Suberylglycine

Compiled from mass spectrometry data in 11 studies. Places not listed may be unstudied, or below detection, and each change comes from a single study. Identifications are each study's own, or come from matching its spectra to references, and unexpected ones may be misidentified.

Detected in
- urine (Homo sapiens); 2 studies
- blood serum (Mus musculus); 2 studies
- blood serum (Felis catus); 1 study
- blood plasma (Homo sapiens); 1 study
- liver (Mus musculus); 1 study
- blood serum (Ovis aries); 1 study
- blood plasma (Rattus norvegicus); 1 study
- blood serum (Rattus norvegicus); 1 study

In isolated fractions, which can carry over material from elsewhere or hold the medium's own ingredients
- urine, extracellular vesicles (Homo sapiens); 1 study